Polar metabolites detected in human colorectal cancer organoids by HILIC positive-mode LC-MS

Tumour organoids from human colorectal cancer were cultured in a basement-membrane matrix. They were either left untreated or exposed to 5-fluorouracil, an antimetabolite that inhibits thymidylate synthase and becomes incorporated into RNA and DNA. Polar extracts were analysed by hydrophilic interaction chromatography coupled to high-resolution mass spectrometry in positive ion mode. Matrix-only blanks were used to remove background signals.

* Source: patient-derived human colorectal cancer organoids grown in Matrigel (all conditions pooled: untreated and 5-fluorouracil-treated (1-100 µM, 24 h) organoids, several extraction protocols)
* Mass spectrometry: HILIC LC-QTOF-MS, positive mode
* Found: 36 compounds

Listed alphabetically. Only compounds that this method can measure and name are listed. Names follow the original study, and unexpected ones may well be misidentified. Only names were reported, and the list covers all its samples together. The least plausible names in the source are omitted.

* 1-Methyladenosine
* 2'-O-Methylcytidine
* 7-Methylguanine
* Adenine
* Adenosine
* Alanine
* Betaine
* CAR 10:0
* CAR 16:0
* CAR 2:0
* CAR 3:0
* CAR 4:0
* CAR 5:0
* CAR 6:0
* CAR 8:0
* Carnitine
* Deoxyadenosine
* Deoxycytidine
* Glutamine
* Glycerophosphocholine
* Guanidoacetic acid
* Inosine
* LPE 16:0
* N1-Acetylspermidine
* Pantothenic acid
* PC 28:0
* PE 32:1
* PE 34:1
* PE 34:3
* Pyroglutamic acid
* SM 32:1
* SM 34:1
* SM 34:2
* SM 36:2
* SM 40:2
* SM 42:2

A series of acylcarnitines from acetylcarnitine to palmitoylcarnitine appears alongside free carnitine, reflecting fatty acid transport into mitochondria. Modified nucleosides such as 1-methyladenosine and 2'-O-methylcytidine, and the modified base 7-methylguanine, are detected; these are typically products of RNA turnover. Some medium-derived compounds, such as pantothenic acid and glutamine (supplied as a dipeptide), may partly reflect residual medium or matrix.